== Small molecules in developing grain of two Sorghum bicolor cultivars, GJH1 versus BTx623, negative ion mode ==

Developing grains were collected 32 days after flowering from two sorghum cultivars. GJH1 is a red-grained, glutinous (waxy-starch) cultivar grown for Baijiu liquor brewing. BTx623 is a white-grained, non-glutinous reference line. Extracts were profiled by reversed-phase liquid chromatography and high-resolution mass spectrometry in negative ion mode.

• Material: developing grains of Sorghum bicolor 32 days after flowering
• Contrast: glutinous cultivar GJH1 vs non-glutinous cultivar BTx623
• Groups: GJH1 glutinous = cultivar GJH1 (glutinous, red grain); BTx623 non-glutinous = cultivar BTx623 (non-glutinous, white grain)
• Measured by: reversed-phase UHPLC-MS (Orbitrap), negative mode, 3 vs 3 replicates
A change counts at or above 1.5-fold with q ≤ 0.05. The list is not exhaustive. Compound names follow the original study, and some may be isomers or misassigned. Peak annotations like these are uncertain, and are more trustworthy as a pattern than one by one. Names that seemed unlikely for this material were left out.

Of 49 compounds tested, 12 were higher and 13 lower in “GJH1 glutinous” than in “BTx623 non-glutinous”.

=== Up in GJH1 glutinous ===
• Catechin; 330x, 3/3 agree
• Dihydrokaempferol; 100x, 3/3 agree
• Eriodictyol 7-O-glucoside; 9x, 3/3 agree
• 12,13-DiHOME; 7.3x, 3/3 agree
• Ferulic acid; 5x, 3/3 agree
• Xanthosine; 4.8x, 3/3 agree
• Syringic acid; 4.1x, 3/3 agree
• Indole-3-acetic acid; 3.6x, 3/3 agree
• SQDG 16:0_18:2; 2.7x, 3/3 agree
• 4-Hydroxycinnamic acid; 2.3x, 3/3 agree
• Pantothenic acid; 2.2x, 3/3 agree
• PG 16:0_18:2; 1.9x, 3/3 agree

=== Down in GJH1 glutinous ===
• Feruloylputrescine; 39x, 3/3 agree
• SQDG 16:0_18:3; 11x, 3/3 agree
• LPE 16:0; 5x, 3/3 agree
• Neoschaftoside; 2.8x, 3/3 agree
• LPE 18:1; 2.8x, 3/3 agree
• LPE 18:3; 2.5x, 3/3 agree
• LPE 18:2; 2.5x, 3/3 agree
• Arginine; 2.3x, 3/3 agree
• Malic acid; 2.3x, 3/3 agree
• 2'-Deoxycytidine; 2.1x, 3/3 agree
• N-Acetylglutamic acid; 2x, 3/3 agree
• Threonine; 1.8x, 3/3 agree
• Succinic acid; 1.6x, 3/3 agree

The largest rises in GJH1 are catechin and dihydrokaempferol, both intermediates of the flavonoid pathway that leads to proanthocyanidins (condensed tannins). This fits the pigmented pericarp of the red-grained cultivar. Feruloylputrescine and several lysophosphatidylethanolamines are lower in GJH1. The two lines differ in grain colour, pericarp and wider genetic background as well as in starch type, so these differences reflect the cultivars as a whole and cannot be credited to the glutinous trait alone.